Title: Lipids of retroperitoneal adipose tissue from adult female Small-tail Han sheep

Retroperitoneal fat was taken from behind the kidney, excluding the perirenal fat itself, in two-year-old female Small-tail Han sheep. Lipid extracts were analysed by untargeted reversed-phase LC-MS in negative-ion mode, which detects free fatty acids and phospholipids but few triglycerides.

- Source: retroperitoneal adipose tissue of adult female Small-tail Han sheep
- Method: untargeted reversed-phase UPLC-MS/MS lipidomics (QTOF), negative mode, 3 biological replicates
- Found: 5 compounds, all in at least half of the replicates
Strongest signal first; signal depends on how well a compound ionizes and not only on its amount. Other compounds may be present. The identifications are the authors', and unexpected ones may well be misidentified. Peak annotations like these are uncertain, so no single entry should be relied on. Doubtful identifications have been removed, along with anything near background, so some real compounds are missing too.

1. Oleic acid
2. Stearic acid
3. PE P-18:0_22:6
4. PS 18:0_20:4
5. Palmitic acid

Free oleic and stearic acids are the two leading signals, with stearic acid prominent in line with rumen biohydrogenation of dietary fats. A DHA-containing ethanolamine plasmalogen and a stearoyl-arachidonoyl phosphatidylserine follow.